== Metabolites annotated in chickpea-based plant burgers, raw and cooked (negative-mode LC-MS) ==

Burgers were made mainly from canned chickpeas, with beetroot and carrot for colour, onion and garlic, oat flour and sour cassava starch as binders, and seasonings. They were analysed raw or after air frying, grilling, oven baking or microwave cooking, then freeze-dried and extracted with acidified aqueous methanol. This list names the compounds annotated by untargeted liquid chromatography–mass spectrometry in negative ionization mode, taken across all preparations together.

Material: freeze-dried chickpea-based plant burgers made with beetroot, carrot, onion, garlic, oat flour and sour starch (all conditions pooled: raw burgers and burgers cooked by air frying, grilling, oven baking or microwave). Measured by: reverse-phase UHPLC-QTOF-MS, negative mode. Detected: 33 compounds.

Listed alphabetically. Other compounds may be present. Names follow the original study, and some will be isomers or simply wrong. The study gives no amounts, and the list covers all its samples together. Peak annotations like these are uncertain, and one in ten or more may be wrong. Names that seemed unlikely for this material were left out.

16-Hydroxyhexadecanoic acid
4-Hydroxybenzoic acid
6''-Acetylapiin
9-HODE
Apigenin
Apigenin 7-apioglucoside
Apigenin 7-O-(6''-malonyl-apiosyl-glucoside)
Avenanthramide A
Biochanin A
Biochanin B
Caffeic acid
Citric acid
Dicaffeoylquinic acid
Dihydrokaempferol
gamma-Glu-Tyr
gamma-Glutamyl-S-allylcysteine
Guanosine
LPA 16:0
LPA 18:1
LPA 18:2
LPA 18:3
LPE 16:0
LPE 18:1
LPE 18:2
LPI 18:1
LPI 18:2
Luteolin
Malic acid
Pyroglutamic acid
Raffinose
Sucrose
Tryptophan
Tyrosine

Several names can be traced to individual ingredients: biochanin A and biochanin B (formononetin) are typical chickpea isoflavones, avenanthramide A is characteristic of oats, and gamma-glutamyl-S-allylcysteine is a garlic sulfur compound. Apigenin glycosides such as apiin derivatives probably come from herb seasonings. A run of lysophospholipids (LPA, LPE and LPI species) points to membrane lipid breakdown products in the mixture.